== Plasma lipids in young men before and after a 45-minute strenuous hike in wildland firefighter gear ==

Wildland firefighters hiked hilly terrain for 45 minutes at a strenuous pace while carrying full gear of 9 to 20 kg. Blood was drawn before the hike and within 10 minutes of finishing, and plasma lipids were measured by reverse-phase LC-MS/MS in positive ion mode. Each man serves as his own baseline, so the comparison is paired.

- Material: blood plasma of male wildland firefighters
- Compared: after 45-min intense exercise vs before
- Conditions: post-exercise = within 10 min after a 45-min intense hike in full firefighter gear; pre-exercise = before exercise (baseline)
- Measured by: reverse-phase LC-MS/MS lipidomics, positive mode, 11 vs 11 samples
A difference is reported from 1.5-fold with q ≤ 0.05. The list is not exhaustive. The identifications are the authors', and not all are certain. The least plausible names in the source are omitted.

Of 250 compounds compared, none was higher and 1 lower in “post-exercise” than in “pre-exercise”.

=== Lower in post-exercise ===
TG 10:0_14:0_16:0 or TG 12:0_14:0_14:0: 3.8×, 11/11 agree.

A triacylglycerol built from shorter acyl chains (10 to 16 carbons) fell after exercise. Fatty acids such as 10:0 and 12:0 in triacylglycerols largely come from the diet, so recent meals may contribute to how much of this species is in plasma.